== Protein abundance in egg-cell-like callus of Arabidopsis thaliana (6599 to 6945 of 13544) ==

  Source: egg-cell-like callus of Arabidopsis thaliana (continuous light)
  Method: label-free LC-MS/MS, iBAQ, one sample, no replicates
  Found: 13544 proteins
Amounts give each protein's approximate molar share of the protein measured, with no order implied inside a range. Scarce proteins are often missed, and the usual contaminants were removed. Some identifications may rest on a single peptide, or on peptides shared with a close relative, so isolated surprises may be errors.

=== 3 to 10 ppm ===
Peroxisomal OPC-8:0-CoA ligase 1 (4CLL5); Katanin p60 ATPase-containing subunit A1 (AAA1); ABC transporter A family member 10 (ABCA10); ABC transporter A family member 2 (ABCA2); ABC transporter B family member 20 (ABCB20); ABC transporter B family member 27 (ABCB27); ABC transporter G family member 12 (ABCG12); ABC transporter G family member 34 (ABCG34); Acyl-CoA-binding domain-containing protein 3 (ACBP3); Serine/threonine-protein kinase AFC3 (AFC3); Probable ADP-ribosylation factor GTPase-activating protein AGD14 (AGD14); Protein argonaute 10 (AGO10); AT-hook motif nuclear-localized protein 21 (AHL21); AT-hook motif nuclear-localized protein 8 (AHL8); Actin-interacting protein 1-1 (AIP1-1); Phospholipid-transporting ATPase 1 (ALA1); Probable phospholipid-transporting ATPase 11 (ALA11); E3 ubiquitin-protein ligase APD2 (APD2); 5'-adenylylsulfate reductase 3, chloroplastic (APR3); Adenine phosphoribosyltransferase 2 (APT2); Dynamin-like protein ARC5 (ARC5); Acireductone dioxygenase 2 (ARD2); (thale cress) hypothetical protein (At1g04340); AT1G07030; Presenilin-like protein At1g08700 (At1g08700); ditrans,polycis-polyprenyl diphosphate synthase [(2E,6E)-farnesyldiphosphate specific] (At1g11755); Protein STICHEL-like 1 (At1g14460); Zinc finger PHD-type domain-containing protein (At1g14770); (thale cress) hypothetical protein (At1g14990); F-box/FBD/LRR-repeat protein At1g16930 (At1g16930).
Nucleolin (At1g19990); Uncharacterized protein At1g20670 (At1g20670); (thale cress) hypothetical protein (At1g21390); Exostosin family protein (At1g21480); Transmembrane protein (At1g22750); UPF0725 protein At1g23960 (At1g23960); AAA-type ATPase family protein (At1g24290); F21J9.19 (At1g24530); Uncharacterized protein At1g25420 (At1g25420); (thale cress) hypothetical protein (At1g28680); Cysteine proteinases superfamily protein (At1g29110); CTP synthase (At1g30820); Vacuolar protein sorting-associated protein 55 homolog (At1g32410); N-lysine methyltransferase (At1g35780); AT1G37113; At1g49245 (At1g49245); At1g51540 (At1g51540); F8L10.9 protein (At1g53050); RNA-binding S4 domain-containing protein (At1g53120); Calcineurin-like metallo-phosphoesterase superfamily protein (At1g53710); Probable serine/threonine-protein kinase At1g54610 (At1g54610); Enolase (DUF1399) (At1g56230); AT1G58220; Putative transferase At1g60990, chloroplastic (At1g60990); Disease resistance protein (TIR class) (At1g61100); AT1G62085; Putative WEB family protein At1g65010, chloroplastic (At1g65010); Proline-rich spliceosome-associated (PSP) family protein / zinc knuckle (CCHC-type) family protein (At1g67210); (thale cress) hypothetical protein (At1g67250); DNL-type domain-containing protein (At1g68730).
Probable 3-hydroxyisobutyrate dehydrogenase-like 3, mitochondrial (At1g71180); AT1G72040; Telomere repeat-binding factor 5 (At1g72740); AT-rich interactive domain protein (At1g73885); Uncharacterized membrane protein At1g75140 (At1g75140); NADH dehydrogenase [ubiquinone] 1 beta subcomplex subunit 2 (At1g76200); TrmE-type G domain-containing protein (At1g78010); (thale cress) hypothetical protein (At1g80040); Asparagine synthase family protein (At2g03667); Pentatricopeptide repeat-containing protein At2g17670 (At2g17670); AT2G19270 protein (At2g19270); At2g22690 (At2g22690); Uncharacterized protein At2g24330 (At2g24330); Zinc finger CCCH domain-containing protein 22 (At2g24830); At2g25560/F13B15.22 (At2g25560); Methyltransferase type 12 domain-containing protein (At2g26200); Uncharacterized protein At2g26470 (At2g26470); Tropinone reductase homolog At2g29320 (At2g29320); Putative tRNA pseudouridine synthase (At2g30320); Expressed protein (At2g36885); Duplicated homeodomain-like superfamily protein (At2g38090); At2g39870/T5I7.17 (At2g39870); At2g41780 (At2g41780); Nucleusenvelope protein (At2g43630); Uncharacterized protein At2g45250 (At2g45250); SMAD/FHA domain-containing protein (At2g45460); (thale cress) hypothetical protein (At2g45900); GPI ethanolamine phosphate transferase 1 (At3g01380); Putative metallophosphoesterase At3g03305 (At3g03305); F7O18.3 protein (At3g04560).
Heme-binding-like protein At3g10130, chloroplastic (At3g10130); (thale cress) hypothetical protein (At3g12210); F-box protein At3g13820 (At3g13820); UPF0725 protein At3g19520 (At3g19520); AT3G19540; AP-5 complex subunit beta-like protein (At3g19870); RNA-binding (RRM/RBD/RNP motifs) family protein (At3g20890); dCTP pyrophosphatase 1 (At3g25400); Zinc finger CCCH domain-containing protein 41 (At3g27700); Transmembrane protein (At3g27770); Thiol protease aleurain-like (At3g45310); SEC14 cytosolic factor family protein / phosphoglyceride transfer family protein (At3g46450); HNH endonuclease (At3g47490); RING/U-box superfamily protein (At3g48070); Uncharacterized protein (At3g48470); AT3G48770; DNA-directed RNA polymerase III subunit RPC3 (At3g49000); (thale cress) hypothetical protein (At3g51010); (thale cress) hypothetical protein (At3g51580); Uncharacterized protein (At3g53630); Ataxin-3 homolog (At3g54130); At3g54290 (At3g54290); (thale cress) hypothetical protein (At3g57930); Sequence-specific DNA binding transcription factor (At3g58630); SKA complex subunit 1 homolog (At3g60660); AT3G60850; Uncharacterized protein (At3g61670); Uncharacterized protein At3g62080 (At3g62080); AT3G62200; AT4G00420.
Transmembrane protein (At4g04190); T-complex protein 11 (At4g09150); DNAJ heat shock N-terminal domain-containing protein (At4g10130); AT4G10360 protein (At4g10360); Translation initiation factor IF-1, chloroplastic (At4g11175); Uncharacterized protein At4g11270 (At4g11270); Uncharacterized protein AT4g11800 (At4g11800); Uncharacterized protein At4g12070/F16J13_140 (At4g12070); Probable methyltransferase PMT3 (At4g14360); NAD(P)-binding Rossmann-fold superfamily protein (At4g23420); ROH1, putative (DUF793) (At4g23530); Uncharacterized protein (At4g24175); tRNA (guanine(37)-N(1))-methyltransferase 2 (At4g27340); non-specific serine/threonine protein kinase (At4g31170); 2Fe-2S ferredoxin-type domain-containing protein (At4g32590); (thale cress) hypothetical protein (At4g34290); AT4G35750 protein (At4g35750); Cytochrome P450 like protein (At4g37330); Uncharacterized protein At4g37440 (At4g37440); DUF4057 domain-containing protein (At4g39860); (thale cress) hypothetical protein (At5g04550); Dentin sialophosphoprotein-like protein (At5g07940); non-specific serine/threonine protein kinase (At5g09890); Probable protein phosphatase 2C 69 (At5g10740); Serine/threonine-protein phosphatase 7 inactive homolog (At5g10900); Thioredoxin superfamily protein (At5g11640); Elongation factor 1-beta 1 (At5g12110); DEUBAD domain-containing protein (At5g13950); AT5g16210/T21H19_130 (At5g16210); (thale cress) hypothetical protein (At5g17390).
At5g19920 (At5g19920); Uncharacterized protein At5g22120 (At5g22120); Uncharacterized protein (At5g23510); (thale cress) hypothetical protein (At5g24165); Transcription factor IIIC, subunit 5 (At5g24450); Stress induced protein (At5g25240); Uncharacterized protein (At5g25590); At5g26610 (At5g26610); Tetratricopeptide repeat (TPR)-like superfamily protein (At5g37590); Uncharacterized protein (At5g38200); Translation initiation factor eIF2B subunit delta (At5g38640); (thale cress) hypothetical protein (At5g39800); Mediator-associated protein 3 (At5g42060); AT5G43680; AT5G46190; Protein kinase domain-containing protein (At5g50330); Uncharacterized protein (At5g50410); CCHC-type domain-containing protein (At5g52380); Ribosomal protein L31 (At5g55125); L-dopachrome isomerase (At5g57170); (thale cress) hypothetical protein (At5g57830); RBR-type E3 ubiquitin transferase (At5g60250); C2H2-type domain-containing protein (At5g61950); RRM domain-containing protein (At5g66010); Probable alpha-mannosidase At5g66150 (At5g66150); Autophagy protein 5 (ATG5); Histone-lysine N-methyltransferase ATXR3 (ATXR3); AUGMIN subunit 5 (AUG5); Probable sodium/metabolite cotransporter BASS6, chloroplastic (BASS6); Beta carbonic anhydrase 6, mitochondrial (BCA6).
BEACH domain-containing protein C2 (BCHC2); Brefeldin A-inhibited guanine nucleotide-exchange protein 1 (BIG1); Serine/threonine-protein kinase BIK1 (BIK1); BEL1-like homeodomain protein 2 (BLH2); Calmodulin-7 (CAM7); Condensin complex subunit 2 (CAPH); Protein C2-DOMAIN ABA-RELATED 10 (CAR10); Casparian strip membrane protein 1 (CASP1); Calmodulin-binding protein 60 C (CBP60C); Magnesium-chelatase subunit ChlI-1, chloroplastic (CHLI1); Chloride channel protein CLC-c (CLC-C); Chaperonin 60 subunit alpha 2, chloroplastic (CPN60A2); GDSL esterase/lipase CPRD49 (CPRD49); Probable xyloglucan glycosyltransferase 6 (CSLC6); Cellulose synthase-like protein D3 (CSLD3); Chitinase-like protein 1 (CTL1); Transmembrane ascorbate ferrireductase 1 (CYB561A); Peptidyl-prolyl cis-trans isomerase CYP23 (CYP23); CYP81K1; Peptidyl-prolyl cis-trans isomerase CYP95 (CYP95); Serine/threonine-protein kinase D6PKL2 (D6PKL2); Dicer-like protein 4 (DCL4); Steroid 5-alpha-reductase DET2 (DET2); Glycerol-3-phosphate dehydrogenase [NAD(+)] 1, chloroplastic (DHAPRD); Dirigent protein 9 (DIR9); tRNA (cytosine(38)-C(5))-methyltransferase 2 (DNMT2); DNA polymerase II subunit B3-1 (DPB3-1); DUF724 domain-containing protein 6 (DUF6); ECT11; Serine/threonine-protein kinase EDR1 (EDR1).
Protein EARLY FLOWERING 5 (ELF5); Valine--tRNA ligase, chloroplastic/mitochondrial 2 (EMB2247); Endonuclease 2 (ENDO2); PX domain-containing protein EREX (EREX); Ferrochelatase-2, chloroplastic (FC2); Factor of DNA methylation 2 (FDM2); Formin-like protein 6 (FH6); ATPase family AAA domain-containing protein FIGL1 (FIGL1); Protein FLX-like 2 (FLXL2); Folate transporter 1, chloroplastic (FOLT1); Berberine bridge enzyme-like 5 (FOX3); Protein FAR1-RELATED SEQUENCE 3 (FRS3); ATP-dependent zinc metalloprotease FTSH 5, chloroplastic (FTSH5); Probable inactive ATP-dependent zinc metalloprotease FTSHI 1, chloroplastic (FTSHI1); Probable inactive ATP-dependent zinc metalloprotease FTSHI 2, chloroplastic (FTSHI2); Probable inactive ATP-dependent zinc metalloprotease FTSHI 4, chloroplastic (FTSHI4); Protein GAMETE EXPRESSED 1 (GEX1); Geranylgeranyl transferase type-1 subunit beta (GGB); Glucosamine inositolphosphorylceramide transferase 1 (GINT1); Peroxisomal (S)-2-hydroxyacid oxidase GLO4 (GLO4); Glycerol-3-phosphate acyltransferase 9 (GPAT9); Transcription factor GTE5, chloroplastic (GTE5); Probable phosphopantothenoylcysteine decarboxylase (HAL3B); Beta-hexosaminidase 2 (HEXO2); High mobility group B protein 2 (HMGB2); Heat stress transcription factor A-1a (HSFA1A); Nematode resistance protein-like HSPRO2 (HSPRO2); E3 ubiquitin-protein ligase BRE1-like 1 (HUB1); Inositol transporter 1 (INT1); Type I inositol polyphosphate 5-phosphatase 1 (IP5P1).
Protein IQ-DOMAIN 29 (IQD29); DNAJ protein JJJ1 homolog (JJJ1); Kinesin-like protein KIN-14A (KIN14A); Kinesin-like protein KIN-14E (KIN14E); KIN17-like protein (KIN17); Protein LONG AFTER FAR-RED 3 (LAF3); Long chain base biosynthesis protein 2a (LCB2a); Lysine histidine transporter 1 (LHT1); Octanoyltransferase LIP2p, chloroplastic (LIP2P); LEAF RUST 10 DISEASE-RESISTANCE LOCUS RECEPTOR-LIKE PROTEIN KINASE-like 1.5 (LRK10L-1.5); Thiol-disulfide oxidoreductase LTO1 (LTO1); Protein MAIN-LIKE 1 (MAIL1); Methionine aminopeptidase 2A (MAP2A); Probable DNA helicase MCM9 (MCM9); Mediator of RNA polymerase II transcription subunit 16 (MED16); Mediator of RNA polymerase II transcription subunit 19a (MED19A); Elongation factor G-1, mitochondrial (MEFG1); Serine/threonine-protein kinase MHK (MHK); Protein MICRORCHIDIA 1 (MORC1); Protein MICRORCHIDIA 2 (MORC2); Protein MICRORCHIDIA 4 (MORC4); DNA mismatch repair protein MSH1, mitochondrial (MSH1); 3-hydroxyacyl-[acyl-carrier-protein] dehydratase, mitochondrial (MTHD); UDP-N-acetylmuramoyl-L-alanyl-D-glutamate--2,6-diaminopimelate ligase MurE homolog, chloroplastic (MURE); Transcription factor MYB30 (MYB30); Neutral ceramidase 1 (NCER1); Internal alternative NAD(P)H-ubiquinone oxidoreductase A1, mitochondrial (NDA1); Serine/threonine-protein kinase Nek7 (NEK7); Protein NETWORKED 4A (NET4A); Nuclear transcription factor Y subunit C-2 (NFYC2).
DExH-box ATP-dependent RNA helicase DExH2 (NIH); Nuclear intron maturase 2, mitochondrial (NMAT2); Nudix hydrolase 20, chloroplastic (NUDT20); Kinetochore protein NUF2 homolog (NUF2); Protein OBERON 3 (OBE3); O-fucosyltransferase 30 (OFUT30); O-fucosyltransferase 39 (OFUT39); E3 ubiquitin-protein ligase ORTHRUS 5 (ORTH5); Pectin acetylesterase 12 (PAE12); Probable polyamine oxidase 4 (PAO4); Poly [ADP-ribose] polymerase 1 (PARP1); Probable protein S-acyltransferase 13 (PAT13); Probable serine/threonine-protein kinase PBL20 (PBL20); Serine/threonine-protein kinase PBL27 (PBL27); Serine/threonine-protein kinase PBL36 (PBL36); Probable serine/threonine-protein kinase PBL5 (PBL5); Pentatricopeptide repeat-containing protein At5g13270, chloroplastic (PCMP-H90); Peroxisomal ATPase PEX1 (PEX1); Alpha-glucan phosphorylase 1 (PHS1); Probable inorganic phosphate transporter 1-3 (PHT1-3); Probable inorganic phosphate transporter 1-6 (PHT1-6); Phytolongin Phyl1.1 (PHYL1.1); Phytolongin Phyl2.2 (PHYL2.2); Protein phosphatase 2C 29 (PLL1); Patatin-like protein 1 (PLP1); F-box protein PP2-B1 (PP2B1); Protein pleiotropic regulator PRL2 (PRL2); Protein arginine N-methyltransferase 1.6 (PRMT16); Pre-mRNA-processing protein 40B (PRP40B); E3 ubiquitin-protein ligase PRT1 (PRT1).
U-box domain-containing protein 43 (PUB43); Purine permease 14 (PUP14); Abscisic acid receptor PYL4 (PYL4); Ras-related protein RABH1a (RABH1A); Cell cycle checkpoint protein RAD17 (RAD17); Protein RER1C (RER1C); Probable galactinol--sucrose galactosyltransferase 2 (RFS2); E3 ubiquitin-protein ligase RGLG2 (RGLG2); Pre-mRNA-splicing factor ATP-dependent RNA helicase DEAH10 (RID1); Large ribosomal subunit protein uL18c (RPL18); Small ribosomal subunit biogenesis GTPase RsgA 1, mitochondrial (rsgA); Phosphatidylinositol-3-phosphatase SAC1 (SAC1); Zinc finger A20 and AN1 domain-containing stress-associated protein 2 (SAP2); Serine carboxypeptidase-like 35 (SCPL35); Serine carboxypeptidase-like 42 (SCPL42); Serine hydroxymethyltransferase 6 (SHM6); F-box protein SKIP23 (SKIP23); Leucine-rich repeat receptor-like serine/threonine-protein kinase SKM1 (SKM1); sks3; Paired amphipathic helix protein Sin3-like 4 (SNL4); Guanine nucleotide exchange factor SPIKE 1 (SPK1); Protein STRUBBELIG-RECEPTOR FAMILY 6 (SRF6); Serine/threonine-protein kinase SRK2B (SRK2B); Pre-mRNA splicing factor SR-like 1 (SRL1); NAD-dependent protein deacylase SRT2 (SRT2); Delta(7)-sterol-C5(6)-desaturase 1 (STE1); Protein SUPPRESSOR OF FRI 4 (SUF4); DExH-box ATP-dependent RNA helicase DExH16, mitochondrial (SUV3); Histone-lysine N-methyltransferase, H3 lysine-9 specific SUVH1 (SUVH1); Histone-lysine N-methyltransferase, H3 lysine-9 specific SUVH4 (SUVH4).
Syntaxin-23 (SYP23); Transcription initiation factor TFIID subunit 11 (TAF11); Transcription factor TCP20 (TCP20); Protein THYLAKOID FORMATION 1, chloroplastic (THF1); Protein TRANSPORT INHIBITOR RESPONSE 1 (TIR1); Inactive TPR repeat-containing thioredoxin TTL3 (TTL3); Inorganic pyrophosphatase TTM2 (TTM2); Arogenate dehydrogenase 1, chloroplastic (TYRAAT1); Probable ubiquitin-conjugating enzyme E2 23 (UBC23); UDP-glucose 6-dehydrogenase 1 (UGD1); UDP-glucose 4-epimerase 2 (UGE2); UDP-glucuronic acid decarboxylase 4 (UXS4); Vacuolar protein sorting-associated protein 22 homolog 1 (VP22-1); Vacuolar protein sorting-associated protein 32 homolog 1 (VPS32.1); Protein WVD2-like 4 (WDL4); WRKY transcription factor 1 (WRKY1); Probable WRKY transcription factor 32 (WRKY32).